**Metabolites in root exudates of soil-grown peach trees (Prunus persica), negative-ion LC-MS**

Living roots of peach trees were rinsed, sealed in tubes of ultrapure water and returned to the soil for a day. During that time they released soluble compounds into the water. These root exudates feed and signal to soil microbes and can affect neighbouring plants. The collected water was then surveyed by untargeted liquid chromatography–mass spectrometry.

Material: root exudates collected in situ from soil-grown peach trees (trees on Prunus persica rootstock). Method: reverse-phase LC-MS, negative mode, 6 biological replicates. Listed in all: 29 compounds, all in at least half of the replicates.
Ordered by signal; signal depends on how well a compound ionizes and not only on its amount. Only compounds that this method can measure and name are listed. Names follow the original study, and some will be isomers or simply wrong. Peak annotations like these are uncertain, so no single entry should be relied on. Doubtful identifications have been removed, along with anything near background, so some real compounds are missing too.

1. Glutamic acid
2. Sorbitol
3. Glucose
4. Azelaic acid
5. Salicylic acid
6. Phlorizin
7. Phenyllactic acid
8. Pantothenic acid
9. Hexuronic acid
10. Suberic acid
11. Vanillin
12. Phenylalanine
13. Serine
14. Uridine
15. Caffeic acid
16. Malic acid
17. Uric acid
18. Tryptophan
19. Glutamine
20. Scopoletin
21. Threonic acid
22. Nicotinamide
23. Uracil
24. Inosine
25. Malonic acid
26. Isoquercitrin
27. Citric acid
28. Phosphoethanolamine
29. Amygdalin

The list is dominated by primary metabolites typical of exudates: sugars and sugar alcohols such as glucose and sorbitol, amino acids led by glutamic acid, and dicarboxylic and organic acids such as azelaic, suberic and malic acid. Phenolic compounds also appear, including salicylic acid, caffeic acid, scopoletin and the dihydrochalcone glucoside phlorizin, along with amygdalin, the cyanogenic glycoside characteristic of Prunus. Ranks reflect signal intensity, which depends on how well each compound ionizes as well as on its amount.